Polar metabolite changes in late Anopheles gambiae embryos after maternal AgTL2 knockdown

Mothers were injected with dsRNA against the triglyceride lipase AgTL2, which releases fatty acids from stored triglycerides, or against GFP as a control, before mating and blood feeding. Embryos laid by them were collected 36–38 hours after laying, shortly before hatching would normally occur, and polar metabolites were measured by LC-MS. Embryos from AgTL2-silenced mothers inherit less triglyceride and mostly fail to hatch.

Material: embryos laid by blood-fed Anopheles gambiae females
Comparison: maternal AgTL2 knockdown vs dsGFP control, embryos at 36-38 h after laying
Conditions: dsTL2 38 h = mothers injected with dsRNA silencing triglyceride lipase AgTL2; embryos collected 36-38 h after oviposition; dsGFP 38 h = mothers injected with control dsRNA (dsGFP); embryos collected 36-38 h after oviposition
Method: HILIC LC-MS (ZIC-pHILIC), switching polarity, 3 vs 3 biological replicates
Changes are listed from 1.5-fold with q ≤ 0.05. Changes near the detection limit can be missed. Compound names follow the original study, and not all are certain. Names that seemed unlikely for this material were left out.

Of 101 compounds tested, 17 were higher and 18 lower in “dsTL2 38 h” than in “dsGFP 38 h”.

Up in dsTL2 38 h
Orotic acid  63x, 3/3 agree
Xanthine  5x, 3/3 agree
N-Acetylglucosamine 1-phosphate  4.6x, 3/3 agree
3-Ureidopropionic acid  4x, 3/3 agree
N6-Acetyllysine  3.6x, 3/3 agree
CDP-choline  3.3x, 3/3 agree
N-Acetyltyramine  3.3x, 3/3 agree
Glucosamine 6-phosphate  3.1x, 3/3 agree
Aspartic acid  2.6x, 3/3 agree
Guanosine  2.6x, 3/3 agree
Inosine  2.5x, 3/3 agree
Nicotinic acid  2.4x, 3/3 agree
Leucine or Isoleucine  2.3x, 3/3 agree
Phosphocholine  2.3x, 3/3 agree
Uracil  1.9x, 3/3 agree
Valine  1.8x, 3/3 agree
Glutamine  1.7x, 3/3 agree

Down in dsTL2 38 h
2-Oxoglutaric acid  8.2x, 3/3 agree
Fructose bisphosphate  6.2x, 3/3 agree
Glucose  5.4x, 3/3 agree
Choline  4.1x, 3/3 agree
Citric acid  4x, 3/3 agree
Disaccharide  3.7x, 3/3 agree
3-Phosphoglyceric acid  3.4x, 3/3 agree
Inositol  2.9x, 3/3 agree
Glu-Glu  2.8x, 3/3 agree
Leu-Pro  2.6x, 3/3 agree
Glutathione disulfide  2.5x, 3/3 agree
GMP  2.5x, 3/3 agree
Aconitic acid  2.3x, 3/3 agree
Tyrosine  2.1x, 3/3 agree
Glutamic acid  2.1x, 3/3 agree
CAR 2:0  2.1x, 3/3 agree
AMP  1.9x, 3/3 agree
Proline  1.8x, 3/3 agree

Breakdown products of nucleotides, including xanthine, 3-ureidopropionic acid, inosine, guanosine and uracil, are higher, and orotic acid is the most raised compound. Sugars and central carbon intermediates such as glucose, a disaccharide, fructose bisphosphate, 3-phosphoglycerate, citrate, aconitate and 2-oxoglutarate are lower. Several of the lowered compounds normally accumulate as embryos develop, so part of the difference may reflect delayed or failing development rather than a direct effect of less maternal fat.